Heptacosane

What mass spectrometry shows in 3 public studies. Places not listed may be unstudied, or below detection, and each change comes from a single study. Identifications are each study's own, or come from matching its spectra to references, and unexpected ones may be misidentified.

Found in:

  aerial parts (Arabidopsis thaliana)	1 study

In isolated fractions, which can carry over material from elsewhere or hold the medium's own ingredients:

  adult, cuticle surface (Drosophila melanogaster)	1 study
  adult, cuticular hydrocarbons (Tribolium castaneum)	1 study